# PS 40:4

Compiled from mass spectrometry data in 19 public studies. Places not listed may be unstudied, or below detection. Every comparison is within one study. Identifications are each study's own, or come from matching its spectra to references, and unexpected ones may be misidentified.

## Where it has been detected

• heart (Mus musculus)  2 studies
• liver (Mus musculus)  2 studies
• CHO-K1 cells (Cricetulus griseus)  1 study
• blood plasma (Gadus morhua)  1 study
• foreskin fibroblasts (Homo sapiens)  1 study
• skeletal muscle (Homo sapiens)  1 study
• heart left ventricle (Homo sapiens)  1 study
• A549 cells (Homo sapiens)  1 study
• semen (Homo sapiens)  1 study
• esophageal squamous cell carcinoma cells (Homo sapiens)  1 study
• 4T1 tumor (Mus musculus)  1 study
• C2C12 cells (Mus musculus)  1 study
• brown adipose tissue (Mus musculus)  1 study
• cerebral cortex (Mus musculus)  1 study
• ovary (Mytilus edulis)  1 study
• testis (Mytilus edulis)  1 study
• leaf (Solanum lycopersicum)  1 study

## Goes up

• nicotinamide riboside chow (8 weeks) vs control chow, Taz knockout [heart of mice]: 2-fold (n=6)

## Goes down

• FACS sorting vs directly pelleted [thioglycollate-elicited peritoneal macrophages of 12-week-old C57BL/6 mice]: 1.5-fold (n=5)
• antibody staining plus FACS sorting vs directly pelleted [thioglycollate-elicited peritoneal macrophages of 12-week-old C57BL/6 mice]: 2.6-fold (n=5)

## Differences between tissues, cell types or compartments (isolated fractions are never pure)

• ovary vs testis [Mytilus edulis]: 2.4-fold lower (n=43)